PE 14:0_15:0

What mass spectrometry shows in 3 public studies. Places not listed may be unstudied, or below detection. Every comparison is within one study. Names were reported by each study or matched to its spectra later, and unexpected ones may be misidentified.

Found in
• saliva (Homo sapiens)  1 study
• feces (Mus musculus)  1 study
• cultured cells (Streptomyces ambofaciens)  1 study